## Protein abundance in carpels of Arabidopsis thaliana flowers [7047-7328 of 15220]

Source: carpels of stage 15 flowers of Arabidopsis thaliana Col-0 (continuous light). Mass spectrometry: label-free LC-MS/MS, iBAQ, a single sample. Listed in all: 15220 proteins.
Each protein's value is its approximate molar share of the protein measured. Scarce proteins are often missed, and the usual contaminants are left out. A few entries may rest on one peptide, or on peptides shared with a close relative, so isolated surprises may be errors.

| Rank | Gene name | Accession | Name | Share (ppm) |
| --- | --- | --- | --- | --- |
| 7047 | CAP-D2 | A0A1I9LM04 | Condensin-1 complex subunit CAP-D2 | 10 |
| 7048 | CM1 | P42738 | Chorismate mutase 1, chloroplastic | 10 |
| 7049 | KIN12 | Q9FLZ3 | SNF1-related protein kinase catalytic subunit alpha KIN12 | 10 |
| 7050 | At4g15750 | AT4G15750 | (thale cress) hypothetical protein | 10 |
| 7051 | At5g17210 | AT5G17210 | Transmembrane protein | 10 |
| 7052 | At4g22000 | AT4G22000 | (thale cress) hypothetical protein | 10 |
| 7053 | At1g72500 | AT1G72500 | Inter alpha-trypsin inhibitor, heavy chain-like protein | 10 |
| 7054 | At2g29590 | AT2G29590 | Acyl-coenzyme A thioesterase 13 | 10 |
| 7055 | AT4G15450 | AT4G15450 |  | 10 |
| 7056 | PEX1 | Q9FNP1 | Peroxisomal ATPase PEX1 | 10 |
| 7057 | At4g31540 | AT4G31540 | Exocyst subunit Exo70 family protein | 9.9 |
| 7058 | At4g14145 | AT4G14145 | At4g14145 | 9.9 |
| 7059 | At5g11010 | Q8VYP6 | Polynucleotide 5'-hydroxyl-kinase NOL9 | 9.9 |
| 7060 | At4g31170 | AT4G31170 | non-specific serine/threonine protein kinase | 9.9 |
| 7061 | AT4G30090 | AT4G30090 |  | 9.9 |
| 7062 | At3g24315 | AT3G24315 | Sec20 C-terminal domain-containing protein | 9.9 |
| 7063 | THO7B | Q9M8T6 | THO complex subunit 7B | 9.9 |
| 7064 | At2g16900 | AT2G16900 | Expressed protein | 9.9 |
| 7065 | At2g23890 | AT2G23890 | Uncharacterized protein At2g23890 | 9.9 |
| 7066 | CYP71B5 | O65784 | Cytochrome P450 71B5 | 9.9 |
| 7067 | NIFU2 | Q93W20 | NifU-like protein 2, chloroplastic | 9.9 |
| 7068 | ASY2 | F4JTJ9 | Meiosis-specific protein ASY2 | 9.9 |
| 7069 | PEX19-2 | Q94EI3 | Peroxisome biogenesis protein 19-2 | 9.9 |
| 7070 | At3g12030 | AT3G12030 | Calcium load-activated calcium channel | 9.9 |
| 7071 | CPL4 | Q00IB6 | RNA polymerase II C-terminal domain phosphatase-like 4 | 9.9 |
| 7072 | XCP1 | O65493 | Cysteine protease XCP1 | 9.9 |
| 7073 | PME53 | Q8VYZ3 | Probable pectinesterase 53 | 9.9 |
| 7074 | B'ETA | Q9LU89 | Serine/threonine protein phosphatase 2A 59 kDa regulatory subunit B' eta isoform | 9.9 |
| 7075 | 4CL2 | Q9S725 | 4-coumarate--CoA ligase 2 | 9.9 |
| 7076 | At5g20050 | Q94C25 | Probable receptor-like protein kinase At5g20050 | 9.9 |
| 7077 | At3g07565 | AT3G07565 | Myb-like domain-containing protein | 9.9 |
| 7078 | VAR3 | Q8S9K3 | Zinc finger protein VAR3, chloroplastic | 9.9 |
| 7079 | OBAP1B | Q8GWR2 | Oil body-associated protein 1B | 9.9 |
| 7080 | TADA | Q9S7I0 | tRNA(adenine(34)) deaminase, chloroplastic | 9.9 |
| 7081 | At1g16000 | AT1G16000 | GAG1At protein | 9.9 |
| 7082 | ARAC10 | O82481 | Rac-like GTP-binding protein ARAC10 | 9.9 |
| 7083 | AT1G64370 | AT1G64370 |  | 9.9 |
| 7084 | ARL8C | Q8W4C8 | ADP-ribosylation factor-like protein 8c | 9.9 |
| 7085 | At1g27752 | AT1G27752 | Ubiquitin system component Cue protein | 9.9 |
| 7086 | At1g48970 | AT1G48970 | Translation initiation factor eIF2B subunit delta | 9.9 |
| 7087 | CLPF | Q67Y99 | Clp protease adapter protein ClpF, chloroplastic | 9.9 |
| 7088 | At4g18230 | AT4G18230 | UDP-N-acetylglucosamine transferase subunit ALG14 | 9.9 |
| 7089 | AT3G44850 | AT3G44850 |  | 9.9 |
| 7090 | At4g28070 | AT4G28070 | AFG1-like ATPase family protein | 9.9 |
| 7091 | At5g06590 | AT5G06590 | Uncharacterized protein | 9.9 |
| 7092 | ORTH1 | Q9FKA7 | E3 ubiquitin-protein ligase ORTHRUS 1 | 9.9 |
| 7093 | PME7 | Q9SRX4 | Probable pectinesterase/pectinesterase inhibitor 7 | 9.9 |
| 7094 | At5g49220 | AT5G49220 | (thale cress) hypothetical protein | 9.9 |
| 7095 | At5g26850 | AT5G26850 | AT5G26850 protein | 9.9 |
| 7096 | At3g57790 | AT3G57790 | Pectin lyase-like superfamily protein | 9.9 |
| 7097 | BIO3-BIO1 | B0F481 | Bifunctional dethiobiotin synthetase/7,8-diamino-pelargonic acid aminotransferase, mitochondrial | 9.8 |
| 7098 | At2g40280 | Q9SIZ3 | Probable methyltransferase PMT23 | 9.8 |
| 7099 | At3g28820 | AT3G28820 | Mediator of RNA polymerase II transcription subunit-like protein, putative (DUF1216) | 9.8 |
| 7100 | At4g27750 | AT4G27750 | ISI1 | 9.8 |
| 7101 | At1g01920 | AT1G01920 | SET domain-containing protein | 9.8 |
| 7102 | EHD2 | B3LF48 | EH domain-containing protein 2 | 9.8 |
| 7103 | At1g53790 | Q0WQM8 | F-box protein At1g53790 | 9.8 |
| 7104 | SYTF | AT3G18370 |  | 9.8 |
| 7105 | INDH | O49472 | Iron-sulfur protein required for NADH dehydrogenase, mitochondrial | 9.8 |
| 7106 | AHB2 | O24521 | Anaerobic nitrite reductase AHB2 | 9.8 |
| 7107 | At3g10770 | AT3G10770 | Single-stranded nucleic acid binding R3H protein | 9.8 |
| 7108 | At5g07360 | AT5G07360 | Amidase family protein | 9.8 |
| 7109 | TGA2 | P43273 | Transcription factor TGA2 | 9.8 |
| 7110 | At5g65205 | AT5G65205 | AT5g10050/T31P16_40 | 9.8 |
| 7111 | XLG3 | Q9C516 | Extra-large guanine nucleotide-binding protein 3 | 9.8 |
| 7112 | At2g47630 | AT2G47630 | Serine aminopeptidase S33 domain-containing protein | 9.8 |
| 7113 | FLXL2 | Q84TD8 | Protein FLX-like 2 | 9.8 |
| 7114 | INVA | Q9FXA8 | Alkaline/neutral invertase A, mitochondrial | 9.8 |
| 7115 | At1g07700 | Q9C5C5 | Thioredoxin-like 4, chloroplastic | 9.8 |
| 7116 | ASK8 | Q96287 | Shaggy-related protein kinase theta | 9.8 |
| 7117 | At1g48460 | AT1G48460 | Uncharacterized protein | 9.8 |
| 7118 | SDH7A | Q9C5E8 | Succinate dehydrogenase subunit 7A, mitochondrial | 9.8 |
| 7119 | TIO | Q2QAV0 | Serine/threonine-protein kinase TIO | 9.8 |
| 7120 | At2g26470 | AT2G26470 | Uncharacterized protein At2g26470 | 9.8 |
| 7121 | VOZ2 | Q9SLB9 | Transcription factor VOZ2 | 9.7 |
| 7122 | FTCD-L | Q9SKT4 | Formiminotransferase cyclodeaminase-like protein | 9.7 |
| 7123 | At2g01080 | AT2G01080 | Expressed protein | 9.7 |
| 7124 | At1g47340 | Q0V7S0 | F-box protein At1g47340 | 9.7 |
| 7125 | At4g37020 | AT4G37020 | Uncharacterized protein | 9.7 |
| 7126 | GDPDL7 | Q9LVN0 | Glycerophosphodiester phosphodiesterase GDPDL7 | 9.7 |
| 7127 | At1g16700 | Q9FX83 | NADH dehydrogenase [ubiquinone] iron-sulfur protein 8-B, mitochondrial | 9.7 |
| 7128 | ADF6 | Q9ZSK2 | Actin-depolymerizing factor 6 | 9.7 |
| 7129 | DMR6 | Q9FLV0 | Protein DOWNY MILDEW RESISTANCE 6 | 9.7 |
| 7130 | BGLU26 | O64883 | Beta-glucosidase 26, peroxisomal | 9.7 |
| 7131 | At2g21655 | AT2G21655 | At2g21655 | 9.7 |
| 7132 | VAMP726 | Q9MAS5 | Putative vesicle-associated membrane protein 726 | 9.7 |
| 7133 | LPXC5 | AT1G25210 |  | 9.7 |
| 7134 | At5g08630 | AT5G08630 | Uncharacterized protein At5g08630 | 9.7 |
| 7135 | At5g53310 | AT5G53310 | (thale cress) hypothetical protein | 9.7 |
| 7136 | CSLD2 | Q9LFL0 | Cellulose synthase-like protein D2 | 9.7 |
| 7137 | KAPP | P46014 | Protein phosphatase 2C 70 | 9.7 |
| 7138 | At4g23540 | AT4G23540 | ARM repeat superfamily protein | 9.7 |
| 7139 | CM3 | Q9C544 | Chorismate mutase 3, chloroplastic | 9.7 |
| 7140 | At5g59140 | AT5G59140 | Elongin-C | 9.7 |
| 7141 | NAT5 | Q8RWE9 | Nucleobase-ascorbate transporter 5 | 9.7 |
| 7142 | APUM6 | Q9C5E7 | Pumilio homolog 6, chloroplastic | 9.7 |
| 7143 | CID2 | Q94AR4 | Polyadenylate-binding protein-interacting protein 2 | 9.7 |
| 7144 | At1g50450 | AT1G50450 | Saccharopine dehydrogenase NADP binding domain-containing protein | 9.7 |
| 7145 | TNO1 | F4I9A2 | Trans-Golgi network-localized SYP41-interacting protein 1 | 9.7 |
| 7146 | AKR4C9 | Q0PGJ6 | NADPH-dependent aldo-keto reductase, chloroplastic | 9.7 |
| 7147 | AT5G10700 | AT5G10700 |  | 9.7 |
| 7148 | VPS2.1 | Q9SKI2 | Vacuolar protein sorting-associated protein 2 homolog 1 | 9.6 |
| 7149 | At5g18940 | AT5G18940 | At5g18940 | 9.6 |
| 7150 | At1g74160 | AT1G74160 | Uncharacterized protein At1g74160 | 9.6 |
| 7151 | ABCB4 | O80725 | ABC transporter B family member 4 | 9.6 |
| 7152 | PDS5D | A8MRD9 | Sister chromatid cohesion protein PDS5 homolog D | 9.6 |
| 7153 | EER5 | Q8GWE6 | Enhanced ethylene response protein 5 | 9.6 |
| 7154 | OCP3 | Q8H0V5 | Protein OVEREXPRESSOR OF CATIONIC PEROXIDASE 3 | 9.6 |
| 7155 | At1g12930 | AT1G12930 | Exportin-1/Importin-beta-like domain-containing protein | 9.6 |
| 7156 | At4g27270 | Q6NQE2 | Probable NAD(P)H dehydrogenase (quinone) FQR1-like 1 | 9.6 |
| 7157 | At3g51120 | Q9SD34 | Zinc finger CCCH domain-containing protein 44 | 9.6 |
| 7158 | WIN2 | Q8RXV3 | Probable protein phosphatase 2C 59 | 9.6 |
| 7159 | NRAMP3 | Q9SNV9 | Metal transporter Nramp3 | 9.6 |
| 7160 | FSD3 | Q9FMX0 | Superoxide dismutase [Fe] 3, chloroplastic | 9.6 |
| 7161 | CTPA2 | O23614 | Carboxyl-terminal-processing peptidase 2, chloroplastic | 9.6 |
| 7162 | PANK1 | O80765 | Pantothenate kinase 1 | 9.6 |
| 7163 | At2g38450 | AT2G38450 | Sel1 repeat protein | 9.6 |
| 7164 | At5g05710 | AT5G05710 | PH domain-containing protein | 9.6 |
| 7165 | At4g31570 | AT4G31570 | Nucleoporin | 9.6 |
| 7166 | PEX19-1 | Q9SRQ3 | Peroxisome biogenesis protein 19-1 | 9.6 |
| 7167 | CYP71B34 | Q9LIP6 | Cytochrome P450 71B34 | 9.6 |
| 7168 | At2g19270 | AT2G19270 | AT2G19270 protein | 9.6 |
| 7169 | At1g56440 | AT1G56440 | TPR5 | 9.6 |
| 7170 | HRD1B | Q6NPT7 | ERAD-associated E3 ubiquitin-protein ligase HRD1B | 9.6 |
| 7171 | At4g02820 | Q9SY07 | Pentatricopeptide repeat-containing protein At4g02820, mitochondrial | 9.6 |
| 7172 | KAS | Q8L3X9 | 3-oxoacyl-[acyl-carrier-protein] synthase, mitochondrial | 9.6 |
| 7173 | EMB506 | Q9SQK3 | Ankyrin repeat domain-containing protein EMB506, chloroplastic | 9.5 |
| 7174 | URO | AT3G23140 |  | 9.5 |
| 7175 | NOI4 | O22633 | Protein NOI4 | 9.5 |
| 7176 | At5g66810 | AT5G66810 | CTLH domain-containing protein | 9.5 |
| 7177 | QKY | B8XCH5 | Protein QUIRKY | 9.5 |
| 7178 | At2g41950 | AT2G41950 | At2g41950/T6D20.26 | 9.5 |
| 7179 | QSOX1 | Q8W4J3 | Sulfhydryl oxidase 1 | 9.5 |
| 7180 | GLY1 | Q949Q0 | Glycerol-3-phosphate dehydrogenase [NAD(+)] 2, chloroplastic | 9.5 |
| 7181 | At2g19390 | AT2G19390 | Uncharacterized protein At2g19390 | 9.5 |
| 7182 | At1g75210 | AT1G75210 | Cytosolic IMP-GMP specific 5-nucleotidase, putative | 9.5 |
| 7183 | NOF1 | Q8H1E7 | Protein NUCLEOLAR FACTOR 1 | 9.5 |
| 7184 | AT4G14840 | AT4G14840 |  | 9.5 |
| 7185 | ISE2 | B9DFG3 | DExH-box ATP-dependent RNA helicase DExH15 chloroplastic | 9.5 |
| 7186 | At5g42320 | AT5G42320 | Zn-dependent exopeptidases superfamily protein | 9.5 |
| 7187 | NF-YC13 | AT5G43250 |  | 9.5 |
| 7188 | AT4G16200 | AT4G16200 |  | 9.5 |
| 7189 | ATARLB1 | AT5G52210 |  | 9.5 |
| 7190 | At4g34730 | O65693 | Probable ribosome-binding factor A, chloroplastic | 9.5 |
| 7191 | At1g15400 | Q9XI29 | Uncharacterized protein At1g15400 | 9.5 |
| 7192 | PNC2 | Q8VZS0 | Peroxisomal adenine nucleotide carrier 2 | 9.5 |
| 7193 | MPK20 | Q9SJG9 | Mitogen-activated protein kinase 20 | 9.5 |
| 7194 | WOX13 | O81788 | WUSCHEL-related homeobox 13 | 9.5 |
| 7195 | At1g06620 | Q84MB3 | 1-aminocyclopropane-1-carboxylate oxidase homolog 1 | 9.5 |
| 7196 | LPA1 | Q9SRY4 | Protein LOW PSII ACCUMULATION 1, chloroplastic | 9.5 |
| 7197 | ZHD1 | Q9FKP8 | Zinc-finger homeodomain protein 1 | 9.4 |
| 7198 | AT3G07200 | AT3G07200 |  | 9.4 |
| 7199 | MEX1 | Q9LF50 | Maltose excess protein 1, chloroplastic | 9.4 |
| 7200 | PME28 | Q3E8Z8 | Putative pectinesterase/pectinesterase inhibitor 28 | 9.4 |
| 7201 | HSP70-8 | Q9SKY8 | Heat shock 70 kDa protein 8 | 9.4 |
| 7202 | At5g27490 | AT5G27490 | Protein YIP | 9.4 |
| 7203 | CPN60A2 | Q56XV8 | Chaperonin 60 subunit alpha 2, chloroplastic | 9.4 |
| 7204 | GAUT3 | Q0WQD2 | Probable galacturonosyltransferase 3 | 9.4 |
| 7205 | SYP81 | P59277 | Syntaxin-81 | 9.4 |
| 7206 | SBH1 | Q8VYI1 | Sphinganine C4-monooxygenase 1 | 9.4 |
| 7207 | AT5G62030 | AT5G62030 |  | 9.4 |
| 7208 | NPC3 | Q9SRQ6 | Non-specific phospholipase C3 | 9.4 |
| 7209 | SAP11 | Q8VZ42 | Zinc finger AN1 and C2H2 domain-containing stress-associated protein 11 | 9.4 |
| 7210 | At3g48950 | AT3G48950 | Glycoside hydrolase family 28 protein/polygalacturonase family protein | 9.4 |
| 7211 | At1g80700 | AT1G80700 | F23A5.5 | 9.4 |
| 7212 | At3g47850 | AT3G47850 | tRNA (Ile)-lysidine synthase | 9.4 |
| 7213 | ChiC | O81862 | Class V chitinase | 9.4 |
| 7214 | At3g47910 | AT3G47910 | USP domain-containing protein | 9.4 |
| 7215 | PEX3 | Q9XIL9 | Pollen-specific leucine-rich repeat extensin-like protein 3 | 9.4 |
| 7216 | COI1 | O04197 | Coronatine-insensitive protein 1 | 9.4 |
| 7217 | SGF29A | Q8RXY6 | SAGA-associated factor 29 homolog A | 9.4 |
| 7218 | PARP2 | Q11207 | Poly [ADP-ribose] polymerase 2 | 9.4 |
| 7219 | KIWI | O65154 | RNA polymerase II transcriptional coactivator KIWI | 9.4 |
| 7220 | At3g53220 | Q8LCH9 | Thioredoxin-like 3-3 | 9.4 |
| 7221 | At4g37440 | AT4G37440 | Uncharacterized protein At4g37440 | 9.4 |
| 7222 | PSD1 | Q84V22 | Phosphatidylserine decarboxylase proenzyme 1, mitochondrial | 9.4 |
| 7223 | PP2C42 | Q0V7V2 | Probable protein phosphatase 2C 42 | 9.4 |
| 7224 | PME20 | O22256 | Probable pectinesterase/pectinesterase inhibitor 20 | 9.4 |
| 7225 | At4g37920 | Q84WN0 | Uncharacterized protein At4g37920 | 9.4 |
| 7226 | At2g28540 | AT2G28540 | RNA binding (RRM/RBD/RNP motifs) family protein | 9.3 |
| 7227 | At1g18486 | AT1G18486 | Transmembrane protein | 9.3 |
| 7228 | GRXC14 | Q9LYC5 | Glutaredoxin-C14 | 9.3 |
| 7229 | CIPK23 | Q93VD3 | CBL-interacting serine/threonine-protein kinase 23 | 9.3 |
| 7230 | VIL2 | Q9SUM4 | VIN3-like protein 2 | 9.3 |
| 7231 | CUL2 | Q9SRZ0 | Cullin-2 | 9.3 |
| 7232 | BHLH140 | Q9M041 | Transcription factor bHLH140 | 9.3 |
| 7233 | AT4G16330 | AT4G16330 |  | 9.3 |
| 7234 | At5g41940 | AT5G41940 | Rab-GAP TBC domain-containing protein | 9.3 |
| 7235 | At4g04670 | Q8W4K1 | tRNA wybutosine-synthesizing protein 2/3/4 | 9.3 |
| 7236 | At1g07310 | AT1G07310 | Calcium-dependent lipid-binding (CaLB domain) family protein | 9.3 |
| 7237 | LTPG14 | O64865 | Non-specific lipid transfer protein GPI-anchored 14 | 9.3 |
| 7238 | YSL1 | Q6R3L0 | Metal-nicotianamine transporter YSL1 | 9.3 |
| 7239 | PRP40C | Q9LT25 | Pre-mRNA-processing protein 40C | 9.3 |
| 7240 | CEL3 | Q9C9H5 | Endoglucanase 9 | 9.3 |
| 7241 | At5g60680 | AT5G60680 | Senescence regulator | 9.3 |
| 7242 | At1g50140 | AT1G50140 | P-loop containing nucleoside triphosphate hydrolases superfamily protein | 9.3 |
| 7243 | WSD11 | Q5KS41 | Wax ester synthase/diacylglycerol acyltransferase 11 | 9.3 |
| 7244 | ABCC4 | Q7DM58 | ABC transporter C family member 4 | 9.3 |
| 7245 | At1g71900 | Q94AH3 | Probable magnesium transporter NIPA4 | 9.3 |
| 7246 | CDKB1-2 | Q2V419 | Cyclin-dependent kinase B1-2 | 9.3 |
| 7247 | At5g48790 | AT5G48790 | LOW PSII ACCUMULATION protein (DUF1995) | 9.3 |
| 7248 | AATL1 | Q9SX98 | Lysine histidine transporter-like 8 | 9.3 |
| 7249 | At5g50410 | AT5G50410 | Uncharacterized protein | 9.3 |
| 7250 | At1g18440 | Q8GW64 | Peptidyl-tRNA hydrolase, chloroplastic | 9.3 |
| 7251 | CDC48B | Q9ZPR1 | Cell division control protein 48 homolog B | 9.3 |
| 7252 | At2g32450 | Q8S8L9 | Uncharacterized TPR repeat-containing protein At2g32450 | 9.3 |
| 7253 | BG5 | O49353 | Probable glucan endo-1,3-beta-glucosidase BG5 | 9.3 |
| 7254 | BRIX1-1 | Q9LE16 | Ribosome biogenesis protein BRX1 homolog 1 | 9.3 |
| 7255 | At5g28830 | AT5G28830 | Calcium-binding EF hand family protein | 9.2 |
| 7256 | At3g08840 | AT3G08840 | D-alanine-D-alanine ligase family | 9.2 |
| 7257 | CKA1 | Q08467 | Casein kinase II subunit alpha-1 | 9.2 |
| 7258 | TAF12 | Q9SR71 | Transcription initiation factor TFIID subunit 12 | 9.2 |
| 7259 | ALKBH1C | Q9LJH2 | DNA N(6)-methyladenine demethylase ALKBH1C | 9.2 |
| 7260 | PBL36 | F4J0D2 | Serine/threonine-protein kinase PBL36 | 9.2 |
| 7261 | AT3G48050 | AT3G48050 |  | 9.2 |
| 7262 | At3g08980 | AT3G08980 | Mitochondrial inner membrane protease subunit 2 | 9.2 |
| 7263 | At5g27390 | AT5G27390 | PsbP C-terminal domain-containing protein | 9.2 |
| 7264 | CDC48C | Q9SS94 | Cell division control protein 48 homolog C | 9.2 |
| 7265 | ANN3 | Q9SE45 | Annexin D3 | 9.2 |
| 7266 | MAP1D | Q9FV50 | Methionine aminopeptidase 1D, chloroplastic/mitochondrial | 9.2 |
| 7267 | At1g24350 | AT1G24350 | AT1G24350 protein | 9.2 |
| 7268 | At4g14342 | P58728 | Uncharacterized protein At4g14342 | 9.2 |
| 7269 | At1g55340 | AT1G55340 | Uncharacterized protein | 9.2 |
| 7270 | At5g57000 | AT5G57000 | Uncharacterized protein At5g57000 | 9.2 |
| 7271 | At2g12475 | Q2V488 | Defensin-like protein 112 | 9.2 |
| 7272 | MENB | Q8GYN9 | 1,4-dihydroxy-2-naphthoyl-CoA synthase, peroxisomal | 9.2 |
| 7273 | At4g23740 | Q9SUQ3 | Probable inactive receptor kinase At4g23740 | 9.2 |
| 7274 | EZA1 | Q9ZSM8 | Histone-lysine N-methyltransferase EZA1 | 9.2 |
| 7275 | At1g79540 | Q9SAJ5 | Pentatricopeptide repeat-containing protein At1g79540 | 9.2 |
| 7276 | MON1 | Q9SKN1 | Vacuolar fusion protein MON1 homolog | 9.2 |
| 7277 | UGE2 | Q9T0A7 | UDP-glucose 4-epimerase 2 | 9.2 |
| 7278 | APK3 | Q9SRW7 | Adenylyl-sulfate kinase 3 | 9.2 |
| 7279 | At5g44480 | Q9FI17 | Putative UDP-arabinose 4-epimerase 4 | 9.2 |
| 7280 | BSL3 | Q9SHS7 | Serine/threonine-protein phosphatase BSL3 | 9.2 |
| 7281 | AT4G14350 | AT4G14350 |  | 9.2 |
| 7282 | B'BETA | O04376 | Serine/threonine protein phosphatase 2A 57 kDa regulatory subunit B' beta isoform | 9.2 |
| 7283 | At3g06610 | AT3G06610 | DNA-binding enhancer protein-like protein | 9.2 |
| 7284 | At3g54970 | AT3G54970 | D-aminoacid aminotransferase-like PLP-dependent enzymes superfamily protein | 9.2 |
| 7285 | AT4G38500 | AT4G38500 |  | 9.2 |
| 7286 | At5g36290 | Q93Y38 | GDT1-like protein 3 | 9.2 |
| 7287 | RICE2 | Q9FNG3 | Protein RISC-INTERACTING CLEARING 3'-5' EXORIBONUCLEASE 2 | 9.2 |
| 7288 | 5MAT | Q9LJB4 | Malonyl-CoA:anthocyanidin 5-O-glucoside-6''-O-malonyltransferase | 9.2 |
| 7289 | PAT1H1 | F4J077 | Protein PAT1 homolog 1 | 9.2 |
| 7290 | TRZ4 | F4J1H7 | tRNAse Z TRZ4, mitochondrial | 9.1 |
| 7291 | KCS8 | Q4V3C9 | 3-ketoacyl-CoA synthase 8 | 9.1 |
| 7292 | MCU2 | Q8VYR0 | Calcium uniporter protein 2, mitochondrial | 9.1 |
| 7293 | PIRL3 | Q8W4Q3 | Plant intracellular Ras-group-related LRR protein 3 | 9.1 |
| 7294 | At4g13180 | AT4G13180 | Uncharacterized protein | 9.1 |
| 7295 | OR | Q9FKF4 | Protein ORANGE, chloroplastic | 9.1 |
| 7296 | At2g40110 | AT2G40110 | Protein yippee-like | 9.1 |
| 7297 | MUR3 | Q7XJ98 | Xyloglucan galactosyltransferase MUR3 | 9.1 |
| 7298 | PAT07 | Q0WQK2 | Probable protein S-acyltransferase 7 | 9.1 |
| 7299 | HUB2 | Q9C895 | E3 ubiquitin-protein ligase BRE1-like 2 | 9.1 |
| 7300 | At5g43720 | AT5G43720 | rRNA-processing protein EFG1 | 9.1 |
| 7301 | FLOT3 | Q9LV90 | Flotillin-like protein 3 | 9.1 |
| 7302 | At4g26650 | AT4G26650 | HnRNP-like protein | 9.1 |
| 7303 | At5g65120 | AT5G65120 | (thale cress) hypothetical protein | 9.1 |
| 7304 | MKK6 | Q9FJV0 | Mitogen-activated protein kinase kinase 6 | 9.1 |
| 7305 | LARP1B | Q8RWR2 | La-related protein 1B | 9.1 |
| 7306 | At5g66950 | AT5G66950 | Uncharacterized protein At5g66950 | 9.1 |
| 7307 | TCP22 | Q9C7G4 | Transcription factor TCP22 | 9.1 |
| 7308 | At1g79630 | Q8RXZ4 | Probable protein phosphatase 2C 18 | 9.1 |
| 7309 | At1g07650 | C0LGE0 | Probable LRR receptor-like serine/threonine-protein kinase At1g07650 | 9.1 |
| 7310 | At5g49710 | AT5G49710 | At5g49710 | 9.1 |
| 7311 | AHL23 | O23620 | AT-hook motif nuclear-localized protein 23 | 9.1 |
| 7312 | EX2 | Q94AT5 | Protein EXECUTER 2, chloroplastic | 9.1 |
| 7313 | ABCC10 | Q9LYS2 | ABC transporter C family member 10 | 9 |
| 7314 | TKPR1 | Q500U8 | Tetraketide alpha-pyrone reductase 1 | 9 |
| 7315 | At1g73200 | AT1G73200 | SMP-LTD domain-containing protein | 9 |
| 7316 | POL2A | F4HW04 | DNA polymerase epsilon catalytic subunit A | 9 |
| 7317 | FTA | Q9LX33 | Protein farnesyltransferase/geranylgeranyltransferase type-1 subunit alpha | 9 |
| 7318 | PME41 | Q8RXK7 | Probable pectinesterase/pectinesterase inhibitor 41 | 9 |
| 7319 | At5g11020 | AT5G11020 | Protein kinase superfamily protein | 9 |
| 7320 | CBSDUFCH2 | Q84R21 | DUF21 domain-containing protein At1g55930, chloroplastic | 9 |
| 7321 | At3g28270 | Q9LHD9 | UPF0496 protein At3g28270 | 9 |
| 7322 | RS31A | Q9ZPX8 | Serine/arginine-rich splicing factor RS31A | 9 |
| 7323 | IDH3 | O81796 | Isocitrate dehydrogenase [NAD] regulatory subunit 3, mitochondrial | 9 |
| 7324 | PHYC | P14714 | Phytochrome C | 9 |
| 7325 | SCAR2 | Q5XPJ9 | Protein SCAR2 | 9 |
| 7326 | At1g50575 | AT1G50575 | (thale cress) hypothetical protein | 9 |
| 7327 | At4g36390 | Q8H0V1 | CDK5RAP1-like protein | 9 |
| 7328 | LSG1-1 | Q9SHS8 | GTPase LSG1-1 | 9 |